**LPG 14:0**

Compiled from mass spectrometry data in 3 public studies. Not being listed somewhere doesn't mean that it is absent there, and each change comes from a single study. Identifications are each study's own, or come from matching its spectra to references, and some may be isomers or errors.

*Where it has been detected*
• blubber (Tursiops truncatus) | 1 study
• enrichment culture (microbial community) | 1 study

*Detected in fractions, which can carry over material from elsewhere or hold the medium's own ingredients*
• synthetic bacterial community culture, culture medium (microbial community) | 1 study